== Metabolites detected in stems of Camellia lanceoleosa ==

This page covers stems of Camellia lanceoleosa, a wild diploid camellia related to the cultivated oil-seed camellias. Tissue was freeze-dried, extracted in aqueous methanol and analysed by widely targeted LC-MS/MS on a triple-quadrupole instrument.

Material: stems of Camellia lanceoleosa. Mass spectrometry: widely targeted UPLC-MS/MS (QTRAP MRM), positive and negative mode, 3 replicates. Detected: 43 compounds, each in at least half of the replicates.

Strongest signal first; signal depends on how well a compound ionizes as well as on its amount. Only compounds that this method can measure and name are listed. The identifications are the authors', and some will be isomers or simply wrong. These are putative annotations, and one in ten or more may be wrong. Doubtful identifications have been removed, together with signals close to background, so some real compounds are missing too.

  alpha-Linolenic acid (tentative)
  Astragalin
  LPC 18:2
  LPC 18:1
  Quercitrin
  LPC 18:3
  LPC 16:0
  Myristic acid
  LPE 18:2
  Avicularin
  Spermine
  Linoleic acid
  LPE 16:0
  Isorhamnetin 3-O-glucoside
  LPE 18:1
  MG 18:3
  Myricetin 3-glucoside
  Guaijaverin
  Myricetin 3-galactoside
  LPE 18:3
  Quercetin
  2-Aminoadipic acid
  p-Coumaroylputrescine
  LPC 18:0
  MG 16:0
  Lauric acid
  MG 18:2
  9-HODE
  13-HODE
  9,10,13-TriHOME
  MG 18:1
  Agmatine
  Cadaverine
  N-Acetylputrescine
  Spermidine
  LPC 14:0
  12,13-DiHOME
  LPE 18:0
  13-Hydroxyoctadecatrienoic acid
  Isorhamnetin
  Palmitic acid
  Epiafzelechin
  Afzelechin

The stem list combines flavonol glycosides such as astragalin, quercitrin and avicularin with lysophospholipids and free fatty acids. Each compound's response depends on its own ionization, so the order is a ranking of signal rather than of mass.